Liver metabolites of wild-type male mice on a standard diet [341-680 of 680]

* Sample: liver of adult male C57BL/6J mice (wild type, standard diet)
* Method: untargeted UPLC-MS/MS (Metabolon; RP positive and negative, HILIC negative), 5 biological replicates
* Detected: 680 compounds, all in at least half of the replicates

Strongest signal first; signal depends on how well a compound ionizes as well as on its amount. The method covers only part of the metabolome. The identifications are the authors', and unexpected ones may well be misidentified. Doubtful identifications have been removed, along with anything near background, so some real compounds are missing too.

rank	molecule
341	FA 24:6
342	Arachidonic acid
343	PC 16:1_18:3
344	Sucrose
345	Sedoheptulose 7-phosphate
346	12,13-DiHOME
347	Orotidine
348	Picolinic acid
349	2-Hydroxyadipic acid
350	Acetylglycine
351	Thiamine monophosphate
352	Stearoyl ethanolamide
353	gamma-Glu-Val
354	Methyl phosphate
355	7-Ketodeoxycholic acid
356	gamma-Glu-Gly
357	N,N,N-Trimethyl-alanylproline betaine
358	Tauroursodeoxycholic acid
359	Nonadecanoic acid
360	Guanidinosuccinic acid
361	N-Acetylaspartic acid
362	Cys-Gly
363	N1-Acetylspermidine or N8-Acetylspermidine
364	DG 32:1
365	Inositol 1-phosphate
366	Stachydrine
367	LPE 18:2
368	Pyruvic acid
369	N-Acetylneuraminic acid
370	3-Hydroxyisovaleric acid
371	1,5-Anhydroglucitol
372	Dihydroxyacetone phosphate
373	3-Ureidopropionic acid
374	CAR 18:1
375	Murideoxycholic acid
376	LPI 16:0
377	3'-Dephospho-CoA-glutathione
378	Tiglylcarnitine
379	Thymine
380	3-Hydroxydecanoic acid
381	PC P-16:0/16:0
382	SM 18:2;O2/16:0 or SM 18:1;O2/16:1
383	Phytosphingosine
384	Ursodeoxycholic acid
385	FA 22:3
386	Guanosine
387	N-Acetyl-1-methylhistidine
388	SPH 17:1;O2
389	Pyroglutamine
390	N-Acetylarginine
391	Benzoic acid
392	19,20-DiHDPA
393	Phenol sulfate
394	1-Methylhistamine
395	Maltohexaose
396	Anserine
397	MG 14:0
398	S-Adenosylmethionine
399	Aconitic acid
400	Glucuronic acid 1-phosphate
401	DG 18:3_18:3
402	CAR 5:0
403	Hyodeoxycholic acid
404	Cer 18:1;O2/14:0
405	Imidazoleacetic acid
406	Oleoyl ethanolamide
407	Succinyladenosine
408	LPG 16:0
409	14-HDoHE or 17-HDoHE
410	N-Acetylmethionine
411	CDP-choline
412	SM 37:1;O2
413	CAR 16:0
414	Campesterol
415	3-Hydroxyhexanoylcarnitine
416	15-HETE
417	Deoxyguanosine
418	CoA-glutathione
419	CAR 18:1;OH
420	Deoxycytidine
421	Ribose 1-phosphate
422	Glucose 6-phosphate
423	FA 10:1
424	Hexanoylglycine
425	FA 22:2
426	dCMP
427	FAD
428	N-Acetylcitrulline
429	Phosphoenolpyruvic acid
430	2-Methylcitric acid or Homocitric acid
431	SM 39:2;O2
432	Galactosylhydroxylysine
433	CAR 22:0
434	N-Acetylserine
435	N-Acetylthreonine
436	Retinal
437	N-Acetylasparagine
438	Ketoleucine
439	CAR 18:0
440	SM 35:1;O2
441	Coenzyme A
442	Deoxyinosine
443	Guanidinoethyl sulfonate
444	9,10-DiHOME
445	C-Glycosyltryptophan
446	HexCer 16:1;O2/24:1 or HexCer 18:1;O2/22:1
447	gamma-Glu-Leu
448	N-Acetyltaurine
449	gamma-Glu-Cys
450	PS 18:0_18:1
451	Pyridoxamine
452	Suberic acid
453	Uric acid
454	CDP-ethanolamine
455	Thymidine
456	CAR 22:1
457	SM 18:1;O2/14:0 or SM 16:1;O2/16:0
458	MG 17:1
459	1-Methyladenosine
460	Trigonelline
461	Valerylglycine
462	gamma-Tocopherol or beta-Tocopherol
463	N-Acetylvaline
464	SPB 16:1;O2
465	Glycerophosphoserine
466	6-Oxopiperidine-2-carboxylic acid
467	Indoxyl sulfate
468	DG 16:0_16:0
469	N-Acetylglucosamine 6-phosphate
470	Nicotinamide N-oxide
471	3-Hydroxyhexadecanoic acid
472	N-Linoleoyltaurine
473	LPG 18:2
474	LPS 16:0
475	Azelaic acid
476	Homoserine
477	p-Cresol sulfate
478	SM 40:3;O2
479	3-Methylglutaric acid or 2-Methylglutaric acid
480	Pro-Gly
481	Adipic acid
482	CAR 22:6
483	Pi-Methylimidazoleacetic acid
484	SM 38:2;O2
485	CAR 16:0;OH
486	Guanine
487	PE 18:2_18:2
488	Cer 35:1;O2
489	epsilon-(gamma-Glutamyl)lysine
490	1-Carboxyethylvaline
491	Carboxyethyl-GABA
492	Cholest-4-en-3-one
493	Glucosamine 6-phosphate
494	SM 18:0;O2/22:0
495	Heme
496	Val-Gly
497	PE P-18:0/18:2
498	dAMP
499	Phenylacetylglycine
500	Carbamoylaspartic acid
501	Tetradecanedioic acid
502	Phenyllactic acid
503	Indolelactic acid
504	3-Hydroxydodecanoic acid
505	Homocysteine
506	Pro-Hyp
507	5-Methyl-2'-deoxycytidine
508	N-Acetyl-3-methylhistidine
509	GMP
510	gamma-Glu-Ile
511	1-Carboxyethylleucine
512	gamma-Glu-Gln
513	N-Acetylglucosamine 1-phosphate
514	DG 30:1
515	N-Palmitoleoyltaurine
516	N-Acetylisoputreanine
517	Isovalerylglycine
518	AICAR
519	Phe-Gly
520	7-Methylguanine
521	3-Hydroxysuberic acid
522	Carnosine
523	S-Methylcysteine
524	N-Oleoyl taurine
525	PE P-16:0/18:1
526	Nicotinamide riboside
527	Hexadecanedioic acid
528	LPI 18:1
529	3-Methylglutaconic acid
530	SM 18:2;O2/23:1
531	1-Carboxyethylphenylalanine
532	3-Hydroxyoctanoic acid
533	CAR 10:0;OH
534	4-Hydroxyphenylpyruvic acid
535	Propionylglycine
536	N-Acetylleucine
537	SM 36:0;O2
538	UMP
539	Riboflavin
540	N2-Acetyllysine
541	Biopterin
542	CAR 24:1
543	SM 18:1;O2/18:1 or SM 18:2;O2/18:0
544	12-HHTrE
545	FA 16:1;DC
546	Phe-Ala
547	Octadecanedioic acid
548	Adenosine 3',5'-diphosphate
549	Serotonin
550	N5-Acetylornithine
551	MG 20:2
552	N-Methylpipecolic acid
553	N6-Methyladenosine
554	Salicylic acid
555	Val-Gln
556	PE 16:0_16:0
557	CAR 20:0
558	Cer 18:0;O2/18:0
559	CAR 18:2
560	N6-Acetyllysine
561	HexCer 18:1;O2/18:0
562	p-Cresol glucuronide
563	2'-O-Methylcytidine
564	N-Palmitoyltaurine
565	Pseudouridine
566	3-Methylcrotonylglycine
567	3-Hydroxyhexanoic acid
568	CAR 24:0
569	Dihydrobiopterin
570	2-Hydroxy-3-methylpentanoic acid
571	Pimelic acid
572	2,3-Dihydroxyisovaleric acid
573	3-Methyladipic acid
574	N2-Acetylornithine
575	N-Acetylglucosaminylasparagine
576	Tartronic acid
577	PC P-16:0/18:1
578	3'-UMP
579	3-Methyl-2-oxovaleric acid
580	N-Acetylcysteine
581	Hercynine
582	5-Methyltetrahydrofolic acid
583	Gly-Val
584	Gly-Leu
585	4-Hydroxynonenal glutathione
586	8-Hydroxyoctanoic acid
587	Ile-Gly
588	LPE P-16:0
589	Sebacic acid
590	Nicotinic acid riboside
591	4-Hydroxyglutamic acid
592	Taurohyodeoxycholic acid
593	Taurolithocholic acid
594	Taurochenodeoxycholic acid sulfate
595	Undecanedioic acid
596	Biliverdin
597	CAR 6:0;OH
598	Dihydrofolic acid
599	LacCer 18:1;O2/16:0
600	gamma-Glu-Tyr
601	Argininosuccinic acid
602	Isocaproylglycine
603	Dodecanedioic acid
604	gamma-Glu-Thr
605	N-Acetylmethionine sulfoxide
606	CAR 16:1
607	Cystine
608	S-Methylmethionine
609	FMN
610	NAD+
611	Hippuric acid
612	LPC 24:0
613	N-Linolenoyltaurine
614	2-Hydroxydecanoic acid
615	Bilirubin
616	4-Vinylphenol sulfate
617	Nicotinic acid mononucleotide
618	3-Amino-2-piperidone
619	N-Acetylisoleucine
620	Erythritol
621	5-HETE
622	1-Carboxyethylisoleucine
623	2'-O-Methyluridine
624	UDP-galactose
625	5-Methyluridine
626	LPE P-18:0
627	Ala-Leu
628	CAR 20:1
629	Spermine
630	Pyridoxal 5'-phosphate
631	7alpha-Hydroxy-3-oxo-4-cholestenoic acid
632	CAR 20:3
633	Folic acid
634	Octadecenedioic acid
635	Cytosine
636	Tricarballylic acid
637	Leu-Gly
638	NMN
639	beta-Sitosterol
640	SM 18:2;O2/24:2
641	LacCer 18:1;O2/24:1
642	Prostaglandin F2alpha
643	Kynurenic acid
644	1-Carboxyethyltyrosine
645	PE P-18:0/18:1
646	N-Formylmethionine
647	cAMP
648	CAR 14:0
649	Phenylpyruvic acid
650	5-Hydroxyindoleacetic acid
651	3-Hydroxy-2-oxindole
652	SM 43:1;O2
653	S-(1,2-Dicarboxyethyl)glutathione
654	LacCer 18:1;O2/22:0
655	N6-Carboxymethyllysine
656	2-Hydroxyisocaproic acid
657	Leu-Gln
658	Hydantoin-5-propionic acid
659	Deoxyuridine
660	S-Lactoylglutathione
661	1-Methylinosine
662	7-Hydroxycholesterol
663	Anandamide
664	gamma-Glu-Phe
665	Indole-3-acetic acid
666	His-Ala
667	2-Aminooctanoic acid
668	O-Sulfotyrosine
669	gamma-Glu-His
670	2'-GMP
671	LPG 18:0
672	Glycocholic acid
673	Dihydrouridine
674	Taurohyocholic acid
675	Phenyl glucuronide
676	N-Formylphenylalanine
677	gamma-Glu-Lys
678	Tyr-Gly
679	N-Acetylphenylalanine
680	N6-Carbamoylthreonyladenosine